== gamma-Glu-Arg ==

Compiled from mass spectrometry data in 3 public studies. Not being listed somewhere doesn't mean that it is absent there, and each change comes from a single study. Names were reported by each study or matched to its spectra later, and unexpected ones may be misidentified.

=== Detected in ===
  blood plasma (Mus musculus) — 1 study
  feces (Mus musculus) — 1 study
  mycelium (Penicillium italicum) — 1 study